## Thalassiosira pseudonana metabolites after 24 h at raised salinity (60 vs 35 PSU), GC-MS

Late-exponential cultures of the diatom Thalassiosira pseudonana had their medium salinity raised from 35 to 60 PSU by adding NaCl-enriched artificial seawater, while controls received the same volume of normal medium. Cells were harvested 24 h later, and their metabolites were extracted, silylated and measured by gas chromatography-mass spectrometry. Diatoms respond to hyperosmotic stress by accumulating compatible solutes that balance the osmotic pressure outside the cell.

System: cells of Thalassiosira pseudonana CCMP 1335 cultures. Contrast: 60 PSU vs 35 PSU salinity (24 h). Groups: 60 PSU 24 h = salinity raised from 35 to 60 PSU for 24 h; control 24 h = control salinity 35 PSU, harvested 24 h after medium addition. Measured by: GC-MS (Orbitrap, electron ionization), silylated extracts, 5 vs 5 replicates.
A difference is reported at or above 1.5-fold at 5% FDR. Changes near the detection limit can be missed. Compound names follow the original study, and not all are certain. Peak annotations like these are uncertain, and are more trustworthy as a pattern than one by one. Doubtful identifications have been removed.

Of 12 compounds tested, 9 were higher and none lower in “60 PSU 24 h” than in “control 24 h”.

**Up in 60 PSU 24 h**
Metabolite	Fold	Consistent replicates
Pipecolic acid	14x	5/5
Proline	6x	5/5
Methionine	5.8x	5/5
Phenylalanine	5.5x	5/5
myo-Inositol	5.1x	5/5
Glucose	4.1x	5/5
4-Hydroxyproline	3.2x	5/5
Tyrosine	3.1x	5/5
Isoleucine	2.2x	5/5

Every metabolite in the list rises under high salt, with pipecolic acid showing the largest increase (14-fold) and proline six-fold. myo-Inositol and glucose also rise about four- to five-fold, consistent with accumulation of amino acids, sugars and polyols as osmolytes.